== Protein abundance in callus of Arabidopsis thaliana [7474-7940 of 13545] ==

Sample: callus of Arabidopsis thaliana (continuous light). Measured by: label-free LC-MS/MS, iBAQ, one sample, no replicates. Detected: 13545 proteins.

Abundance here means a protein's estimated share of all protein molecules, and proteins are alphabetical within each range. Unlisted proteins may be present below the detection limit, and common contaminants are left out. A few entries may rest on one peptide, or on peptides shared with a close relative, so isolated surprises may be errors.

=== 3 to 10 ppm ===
AAP19-2, AP-1 complex subunit sigma-2
ABA4, Protein ABA DEFICIENT 4, chloroplastic
ABCC5, ABC transporter C family member 5
ABCG29, ABC transporter G family member 29
ABCG37, ABC transporter G family member 37
ACR5, ACT domain-containing protein ACR5
AGD4, ADP-ribosylation factor GTPase-activating protein AGD4
AGDP1, Protein AGENET DOMAIN (AGD)-CONTAINING P1
AIB, Transcription factor ABA-INDUCIBLE bHLH-TYPE
AIG2A, Protein AIG2 A
AIG2LC, AIG2-like protein C
AIG2LD, AIG2-like protein D
AMSH1, AMSH-like ubiquitin thioesterase 1
AO, L-aspartate oxidase, chloroplastic
AP1M1, AP-1 complex subunit mu-1
APD2, E3 ubiquitin-protein ligase APD2
APE1L, DNA-(apurinic or apyrimidinic site) endonuclease
APUM1, Pumilio homolog 1
ARF6, Auxin response factor 6
ARI1, Probable E3 ubiquitin-protein ligase ARI1
ARID1, AT-rich interactive domain-containing protein 1
ASHR1, Histone-lysine N-methyltransferase ASHR1
ASK7, Shaggy-related protein kinase eta
At1g06510, Uncharacterized protein
At1g06640, 1-aminocyclopropane-1-carboxylate oxidase homolog 2
At1g08125, S-adenosyl-L-methionine-dependent methyltransferases superfamily protein
At1g08170, Histone H2B.2
At1g08315, (thale cress) hypothetical protein
At1g08530, Chitinase-like protein
At1g13000, Transmembrane protein, putative (DUF707)
At1g13360, Uncharacterized protein
At1g14390, Probable LRR receptor-like serine/threonine-protein kinase At1g14390
At1g15730, At1g15730/F7H2_7
At1g15870, Mitochondrial glycoprotein family protein
AT1G16850
At1g17450, B-block binding subunit of TFIIIC
At1g19690, At1g19690
At1g20300, Pentatricopeptide repeat-containing protein At1g20300, mitochondrial
At1g20540, Transducin/WD40 repeat-like superfamily protein
At1g21000, (thale cress) hypothetical protein
At1g24290, AAA-type ATPase family protein
At1g24735, S-adenosyl-L-methionine-dependent methyltransferases superfamily protein
At1g27000, At1g27000/T7N9_6
At1g27050, Uncharacterized protein At1g27050
At1g29380, Carbohydrate-binding X8 domain superfamily protein
At1g32810, Zinc finger PHD-type domain-containing protein
At1g33230, TMPIT-like protein
At1g34270, Exostosin family protein
At1g34300, G-type lectin S-receptor-like serine/threonine-protein kinase At1g34300
At1g47570, Uncharacterized protein At1g47570
AT1G48550
At1g49245, At1g49245
At1g53400, AT1G53400 protein
At1g55340, Uncharacterized protein
At1g56220, Dormancy-associated protein homolog 3
At1g58025, DNA-binding bromodomain-containing protein
AT1G58220
At1g62120, Mitochondrial transcription termination factor family protein
At1g63420, AT1G63420 protein
At1g65000, At1g65000
At1g66900, (thale cress) hypothetical protein
At1g69680, (thale cress) hypothetical protein
At1g70550, NEP-interacting protein, putative (DUF239)
At1g73090, Uncharacterized protein At1g73090
At1g73350, Ankyrin repeat protein
At1g75050, Pathogenesis-related thaumatin superfamily protein
At1g77260, Probable methyltransferase PMT10
At1g77770, Forkhead box protein, putative (DUF1644)
At2g01080, Expressed protein
At2g01130, DExH-box ATP-dependent RNA helicase DExH5, mitochondrial
At2g03480, Probable methyltransferase PMT5
At2g03667, Asparagine synthase family protein
At2g04410, RPM1-interacting protein 4 (RIN4) family protein
At2g10950, BSD domain-containing protein
At2g15590, Uncharacterized protein
At2g17670, Pentatricopeptide repeat-containing protein At2g17670
At2g18850, Uncharacterized protein At2g18850
At2g18910, Hydroxyproline-rich glycoprotein family protein
At2g19870, rRNA methyltransferase 1, mitochondrial
At2g21290, Small ribosomal subunit protein bTHXm
At2g21385, Uncharacterized protein
At2g21590, Probable glucose-1-phosphate adenylyltransferase large subunit, chloroplastic
At2g25320, TRAF-like family protein
At2g26200, Methyltransferase type 12 domain-containing protein
At2g26810, Methyltransferase family protein
At2g27090, At2g27090
At2g27590, Expressed protein
At2g29210, Putative proline-rich protein
At2g30320, Putative tRNA pseudouridine synthase
At2g32910, Uncharacterized protein At2g32910
At2g35430, Zinc finger CCCH domain-containing protein 28
At2g36430, (thale cress) hypothetical protein
At2g37240, Thioredoxin-like protein AAED1, chloroplastic
At2g38370, WEB family protein At2g38370
At2g39920, Uncharacterized protein At2g39920
At2g41020, Polyglutamine-binding protein 1
At2g44210, At2g44210/F4I1.2
At2g47020, Peptide chain release factor 1, mitochondrial
At3g01230, Splicing regulatory glutamine/lysine-rich-like protein
At3g04640, At3g04640
At3g05150, Sugar transporter ERD6-like 8
At3g06270, Probable protein phosphatase 2C 35
At3g06920, Pentatricopeptide repeat-containing protein At3g06920
At3g07790, (thale cress) hypothetical protein
At3g09850, G-patch domain-containing protein
AT3G10630, Glycosyltransferase
At3g10760, (thale cress) hypothetical protein
At3g11620, Alpha/beta-Hydrolases superfamily protein
At3g11960, Cleavage and polyadenylation specificity factor (CPSF) A subunit protein
At3g12300, BUG22
At3g12650, Transmembrane protein
At3g15160, AP-5 complex subunit zeta-1
At3g15680, At3g15680
At3g15890, PTI1-like tyrosine-protein kinase At3g15890
At3g17430, Probable sugar phosphate/phosphate translocator At3g17430
At3g20240, Probable mitochondrial adenine nucleotide transporter BTL1
At3g20720, Amino-terminal region of chorein
At3g21290, (thale cress) hypothetical protein
At3g21360, Clavaminate synthase-like protein At3g21360
At3g24530, AAA-type ATPase family protein / ankyrin repeat family protein
At3g25210, Pentatricopeptide repeat-containing protein At3g25210, mitochondrial
At3g26360, Ribosomal protein S21 family protein
At3g27325, GPI inositol-deacylase
At3g27770, Transmembrane protein
AT3G45530
At3g45630, Uncharacterized protein
At3g45830, DEUBAD domain-containing protein
At3g46280, Uncharacterized protein At3g46280
AT3G46950
At3g47910, USP domain-containing protein
At3g48180, (thale cress) hypothetical protein
At3g48460, GDSL esterase/lipase At3g48460
AT3G48720
At3g52040, (thale cress) hypothetical protein
At3g52240, Transcriptional regulator ATRX
At3g52250, Uncharacterized protein At3g52250
At3g52760, Protein YIP
AT3G53320
At3g53560, Uncharacterized protein
At3g57360, (thale cress) hypothetical protein
At3g58520, (thale cress) hypothetical protein
At3g60150, NADH dehydrogenase ubiquinone 1 alpha subcomplex assembly factor-like protein (DUF498/DUF598)
At3g60910, S-adenosyl-L-methionine-dependent methyltransferases superfamily protein
At3g60960, Pentatricopeptide repeat-containing protein At3g60960, mitochondrial
At3g61200, Thioesterase domain-containing protein
At3g61670, Uncharacterized protein
At3g61770, (thale cress) hypothetical protein
At3g62450, (thale cress) hypothetical protein
At3g63390, Uncharacterized protein At3g63390
AT4G00800
At4g01330, non-specific serine/threonine protein kinase
At4g01860, At4g01860
At4g02405, S-adenosyl-L-methionine-dependent methyltransferases superfamily protein
At4g04190, Transmembrane protein
At4g05150, Uncharacterized protein AT4g05150
At4g09040, Uncharacterized protein AT4g09040
At4g10000, Thioredoxin family protein
At4g10730, Uncharacterized protein AT4g10730
At4g11800, Uncharacterized protein AT4g11800
At4g13730, Ypt/Rab-GAP domain of gyp1p superfamily protein
At4g14200, Uncharacterized protein At4g14200
At4g15120, VQ domain-containing protein
At4g15790, Uncharacterized protein
AT4G15960
At4g17790, Uncharacterized protein At4g17790
At4g19190, Uncharacterized zinc finger CCHC domain-containing protein At4g19190
AT4G20760
At4g20820, Berberine bridge enzyme-like 18
At4g23510, Disease resistance protein (TIR-NBS-LRR class) family
At4g23740, Probable inactive receptor kinase At4g23740
AT4G25150
At4g27720, Molybdate-anion transporter
At4g27750, ISI1
At4g30500, Uncharacterized protein AT4g30500
At4g30780, ATP-dependent DNA helicase
At4g30900, Endonuclease/exonuclease/phosphatase domain-containing protein
At4g31350, Core-2/I-branching beta-1,6-N-acetylglucosaminyltransferase family protein
At4g31540, Exocyst subunit Exo70 family protein
At4g32050, Neurochondrin family protein
At4g32920, Uncharacterized protein AT4g32920
At4g34310, Alpha/beta-Hydrolases superfamily protein
At4g36520, Trichohyalin like protein
At4g37440, Uncharacterized protein At4g37440
At4g38090, (thale cress) hypothetical protein
At4g38550, Phospholipase-like protein (PEARLI 4) family protein
At4g38640, Choline transporter-like protein
At4g39420, Spatacsin carboxy-terminus protein
AT4G40000
At5g01350, (thale cress) hypothetical protein
At5g02540, NAD(P)-binding Rossmann-fold superfamily protein
AT5G04480
AT5G04760
At5g06240, Emb2735
At5g06350, TEX10-like TPR repeats domain-containing protein
At5g08320, At5g08320
At5g08650, Translation factor GUF1 homolog, chloroplastic
At5g10080, Aspartic proteinase-like protein 1
AT5G10700
At5g10810, Enhancer of rudimentary homolog
At5g11500, NFACT RNA-binding domain-containing protein
AT5G13240
At5g14285, TLC domain-containing protein At5g14285
At5g15220, (thale cress) hypothetical protein
At5g16210, AT5g16210/T21H19_130
AT5G16520
At5g16940, Carbon-sulfur lyase
At5g18210, (thale cress) hypothetical protein
At5g18850, Low-density receptor-like protein
At5g23590, (thale cress) hypothetical protein
AT5G23850
At5g24010, Probable receptor-like protein kinase At5g24010
At5g24340, 3'-5' exonuclease domain-containing protein
At5g25590, Uncharacterized protein
At5g27490, Protein YIP
At5g30490, (thale cress) hypothetical protein
At5g32450, RRM domain-containing protein
At5g35560, UDENN domain-containing protein
At5g37070, (thale cress) hypothetical protein
At5g40530, Ribosomal RNA-processing protein 8
At5g41940, Rab-GAP TBC domain-containing protein
AT5G44060
At5g47840, Adenylate kinase 2, chloroplastic
At5g48800, BTB/POZ domain-containing protein At5g48800
At5g49110, Fanconi anemia group I-like protein
At5g49215, Pectin lyase-like superfamily protein
At5g49390, Similarity to unknown protein
At5g49945, Uncharacterized protein At5g49945
At5g50100, Uncharacterized protein At5g50100, chloroplastic
At5g50330, Protein kinase domain-containing protein
AT5G51260
At5g51960, (thale cress) hypothetical protein
At5g53930, Uncharacterized protein
At5g57040, VOC domain-containing protein
At5g57610, Protein kinase domain-containing protein
At5g57840, Uncharacterized protein
At5g59540, 1-aminocyclopropane-1-carboxylate oxidase homolog 12
At5g59730, Exocyst subunit Exo70 family protein
At5g62550, Microtubule-associated futsch-like protein
At5g63280, (thale cress) hypothetical protein
At5g63830, HIT-type domain-containing protein
At5g64970, Probable mitochondrial adenine nucleotide transporter BTL3
At5g65880, At5g65880
At5g65910, BSD domain-containing protein
At5g66670, UPF0496 protein At5g66670
At5g67220, tRNA-dihydrouridine(16/17) synthase [NAD(P)(+)]
ATCSA-1, WD repeat-containing protein ATCSA-1
ATG101, Autophagy-related protein 101
ATG4A, Cysteine protease ATG4a
ATHB-9, Homeobox-leucine zipper protein ATHB-9
ATJ10, Chaperone protein dnaJ 10
AUG4, AUGMIN subunit 4
B'DELTA, Serine/threonine protein phosphatase 2A 55 kDa regulatory subunit B' delta isoform
BBD1, Bifunctional nuclease 1
BGAL3, Beta-galactosidase 3
BGAL8, Beta-galactosidase 8
BHLH13, Transcription factor bHLH13
BOR3, Probable boron transporter 3
BSL3, Serine/threonine-protein phosphatase BSL3
CABIN1, Calcineurin-binding protein 1
CCMFN1, Cytochrome c biogenesis CcmF N-terminal-like mitochondrial protein 1
CDC27B, Cell division cycle protein 27 homolog B
CDKB2-1, Cyclin-dependent kinase B2-1
CDKE-1, Cyclin-dependent kinase E-1
CDS2, Phosphatidate cytidylyltransferase 2
CER16, Protein ECERIFERUM 16
CHL, Chloroplastic lipocalin
CHR4, Protein CHROMATIN REMODELING 4
CKI1, Histidine kinase CKI1
CKL7, Casein kinase 1-like protein 7
CLC-A, Chloride channel protein CLC-a
CML16, Probable calcium-binding protein CML16
CMT2, DNA (cytosine-5)-methyltransferase CMT2
CMT3, DNA (cytosine-5)-methyltransferase CMT3
CNTE1, Acyl-CoA hydrolase 1
CPK23, Calcium-dependent protein kinase 23
CPK31, Calcium-dependent protein kinase 31
CRK10, Cysteine-rich receptor-like protein kinase 10
CRK19, Cysteine-rich receptor-like protein kinase 19
CSLD2, Cellulose synthase-like protein D2
CUL2, Cullin-2
CUL3B, Cullin-3B
CXE11, Probable carboxylesterase 11
CYB561D, Probable transmembrane ascorbate ferrireductase 4
CYP23, Peptidyl-prolyl cis-trans isomerase CYP23
CYP705A5, Cytochrome P450 705A5
CYP71A16, Cytochrome P450 71A16
CYP72C1, Cytochrome P450 72C1
CYP76C2, Cytochrome P450 76C2
CYP97C1, Carotene epsilon-monooxygenase, chloroplastic
DIN4, 2-oxoisovalerate dehydrogenase subunit beta 2, mitochondrial
DRB2, Double-stranded RNA-binding protein 2
DRIP2, E3 ubiquitin protein ligase DRIP2
DTX19, Protein DETOXIFICATION 19
EDA2, Probable serine protease EDA2
EMB2217, Pentatricopeptide repeat-containing protein At1g79490, mitochondrial
EML2, Protein EMSY-LIKE 2
EPSIN3, Clathrin interactor EPSIN 3
ERD3, Probable methyltransferase PMT21
ERF086, Ethylene-responsive transcription factor ERF086
ERV1, FAD-linked sulfhydryl oxidase ERV1
ETR2, Ethylene receptor 2
FAS2, Chromatin assembly factor 1 subunit FAS2
FLA4, Fasciclin-like arabinogalactan protein 4
FLN2, Fructokinase-like 2, chloroplastic
FLS5, Probable flavonol synthase 5
FPGS2, Folylpolyglutamate synthase
FTSH8, ATP-dependent zinc metalloprotease FTSH 8, chloroplastic
FUT1, Galactoside 2-alpha-L-fucosyltransferase
GAF1, Protein GAMETOPHYTE DEFECTIVE 1
GBSS1, Granule-bound starch synthase 1, chloroplastic/amyloplastic
GC1, Epimerase family protein SDR39U1 homolog, chloroplastic
GDPDL1, Glycerophosphodiester phosphodiesterase GDPDL1
GFT1, GDP-fucose transporter 1
GID1B, Gibberellin receptor GID1B
GLYI4, Glyoxylase I 4
GMT1, Glycosylinositol phosphorylceramide mannosyl transferase 1
GOT1, Vesicle transport protein GOT1
GPL3, GLABROUS1 enhancer-binding protein-like 3
GT-3B, Trihelix transcription factor GT-3b
GTE5, Transcription factor GTE5, chloroplastic
HAB1, Protein phosphatase 2C 16
HHT1, Omega-hydroxypalmitate O-feruloyl transferase
HMA5, Probable copper-transporting ATPase HMA5
HPTG1, Hydroxyproline O-galactosyltransferase HPGT1
HRD1A, ERAD-associated E3 ubiquitin-protein ligase HRD1A
HSFA1A, Heat stress transcription factor A-1a
HSFA1D, Heat stress transcription factor A-1d
HSPRO2, Nematode resistance protein-like HSPRO2
HUB1, E3 ubiquitin-protein ligase BRE1-like 1
IP5P1, Type I inositol polyphosphate 5-phosphatase 1
IP5P3, Type IV inositol polyphosphate 5-phosphatase 3
IPK1, Inositol-pentakisphosphate 2-kinase
IPT8, Adenylate isopentenyltransferase 8, chloroplastic
IQM4, IQ domain-containing protein IQM4
IRX10, Probable beta-1,4-xylosyltransferase IRX10
JOX2, Jasmonate-induced oxygenase 2
KINB1, SNF1-related protein kinase regulatory subunit beta-1
KRP4, Cyclin-dependent kinase inhibitor 4
KTN80.3, Katanin p80 WD40 repeat-containing subunit B1 homolog KTN80.3
LAC3, Laccase-3
LCBK1, Sphingoid long-chain bases kinase 1
LCV1, Protein LIKE COV 1
LDL3, Lysine-specific histone demethylase 1 homolog 3
LPCAT2, Lysophospholipid acyltransferase 2
LPEAT2, Lysophospholipid acyltransferase LPEAT2
LPXD2, Probable UDP-3-O-acylglucosamine N-acyltransferase 2, mitochondrial
LSF1, Phosphoglucan phosphatase LSF1, chloroplastic
LTO1, Thiol-disulfide oxidoreductase LTO1
MAP70.4, Microtubule-associated protein 70-4
MIOX5, Inositol oxygenase 5
MIS12, Protein MIS12 homolog
MKS1, Protein MKS1
MPK9, Mitogen-activated protein kinase 9
MSH1, DNA mismatch repair protein MSH1, mitochondrial
MSH7, DNA mismatch repair protein MSH7
NADK1, NAD(H) kinase 1
NDA1, Internal alternative NAD(P)H-ubiquinone oxidoreductase A1, mitochondrial
NDR1, Protein NDR1
NIFU3, NifU-like protein 3, chloroplastic
NIMIN-1, Protein NIM1-INTERACTING 1
NPF5.16, Protein NRT1/ PTR FAMILY 5.16
NRPD3B, DNA-directed RNA polymerases IV and V subunit 3B
NUF2, Kinetochore protein NUF2 homolog
OFUT16, O-fucosyltransferase 16
OPT4, Oligopeptide transporter 4
ORC5, Origin of replication complex subunit 5
ORP3A, Oxysterol-binding protein-related protein 3A
PAP13, Probable plastid-lipid-associated protein 13, chloroplastic
PAPS4, Nuclear poly(A) polymerase 4
PARN, Poly(A)-specific ribonuclease PARN
PAT1H1, Protein PAT1 homolog 1
PBL18, Probable serine/threonine-protein kinase PBL18
PBL3, Probable serine/threonine-protein kinase PBL3
PCMP-H21, Pentatricopeptide repeat-containing protein At1g20230
PCMP-H76, Pentatricopeptide repeat-containing protein At3g47530
PDCB5, PLASMODESMATA CALLOSE-BINDING PROTEIN 5
PER33, Peroxidase 33
PER66, Peroxidase 66
PHO1-H5, Phosphate transporter PHO1 homolog 5
PHOX3, Protein PHOX3
PI4KB1, Phosphatidylinositol 4-kinase beta 1
PILS3, Protein PIN-LIKES 3
PIRL5, Plant intracellular Ras-group-related LRR protein 5
PLL1, Protein phosphatase 2C 29
PMEI6, Pectinesterase inhibitor 6
PMP22, Peroxisomal membrane protein PMP22
POLIB, DNA polymerase I B, chloroplastic/mitochondrial
PPC6-6, Probable protein phosphatase 2C 1
PRA1A2, PRA1 family protein A2
PRA1A3, PRA1 family protein A3
PRA1B3, PRA1 family protein B3
PRT1, E3 ubiquitin-protein ligase PRT1
PUB44, U-box domain-containing protein 44
PUP18, Probable purine permease 18
PYL9, Abscisic acid receptor PYL9
RABA1F, Ras-related protein RABA1f
RABA5D, Ras-related protein RABA5d
RDM3, Protein RNA-directed DNA methylation 3
RDR2, RNA-dependent RNA polymerase 2
RGS1, Regulator of G-protein signaling 1
RGXT2, UDP-D-xylose:L-fucose alpha-1,3-D-xylosyltransferase
RHF2A, E3 ubiquitin-protein ligase RHF2A
RHL1, DNA-binding protein RHL1
RIN4, RPM1-interacting protein 4
RLP54, Receptor-like protein 54
RLP57, Receptor-like protein 57
ROPGAP7, Rho GTPase-activating protein 7
RPA1C, Replication protein A 70 kDa DNA-binding subunit C
RTNLB8, Reticulon-like protein B8
RUS6, Protein root UVB sensitive 6
SAP2, Zinc finger A20 and AN1 domain-containing stress-associated protein 2
SAT32
SCAR2, Protein SCAR2
SCC4, Sister chromatid cohesion protein SCC4
SCL28, Serine/arginine-rich SC35-like splicing factor SCL28
SCL3, Scarecrow-like protein 3
SD22, G-type lectin S-receptor-like serine/threonine-protein kinase SD2-2
SDP1, Triacylglycerol lipase SDP1
SEC23C, Protein transport protein SEC23 C
SEC61G3, Protein transport protein Sec61 subunit gamma-3
SEOA, Protein SIEVE ELEMENT OCCLUSION A
SERK1, Somatic embryogenesis receptor kinase 1
SETH3, Probable arabinose 5-phosphate isomerase
SGR6, Protein SHOOT GRAVITROPISM 6
SHI, Protein SHORT INTERNODES
SHM5, Serine hydroxymethyltransferase 5
sks3
SPX1, SPX domain-containing protein 1
SQE3, Squalene epoxidase 3
SRF1, Protein STRUBBELIG-RECEPTOR FAMILY 1
SRF7, Protein STRUBBELIG-RECEPTOR FAMILY 7
STL2, Probable glycosyltransferase STELLO2
SYP81, Syntaxin-81
SZE1, Serine/threonine-protein kinase SZE1
TAF1, Transcription initiation factor TFIID subunit 1
TAF2, Transcription initiation factor TFIID subunit 2
TBL18, Protein trichome birefringence-like 18
TCP20, Transcription factor TCP20
TGA3, Transcription factor TGA3
TMN10, Transmembrane 9 superfamily member 10
TMN5, Transmembrane 9 superfamily member 5
TOM2AH2, Tetraspanin-18
TOP2, DNA topoisomerase 2
TOP6A, DNA topoisomerase 6 subunit A
TPST, Protein-tyrosine sulfotransferase
TRZ4, tRNAse Z TRZ4, mitochondrial
TT9, Protein TRANSPARENT TESTA 9
TTL1, TPR repeat-containing thioredoxin TTL1
UBP27, Ubiquitin carboxyl-terminal hydrolase 27
UBP9, Ubiquitin carboxyl-terminal hydrolase 9
UEV1A, Ubiquitin-conjugating enzyme E2 variant 1A
UGT76C3, UDP-glycosyltransferase 76C3
UGT78D1, Flavonol-3-O-rhamnosyltransferase
UGT87A1, UDP-glycosyltransferase 87A1
UGT90A2, UDP-glycosyltransferase 90A2
UNE12, Transcription factor UNE12
UVH1, DNA repair endonuclease UVH1
VAMP722, Vesicle-associated membrane protein 722
VDE1, Violaxanthin de-epoxidase, chloroplastic
VIII-2, Myosin-2
WAT1, Protein WALLS ARE THIN 1
WDL6, Protein WVD2-like 6
WRKY59, Probable WRKY transcription factor 59
XLG1, Extra-large guanine nucleotide-binding protein 1
XTH12, Probable xyloglucan endotransglucosylase/hydrolase protein 12
XTH9, Xyloglucan endotransglucosylase/hydrolase protein 9
ZFN2, Zinc finger CCCH domain-containing protein 26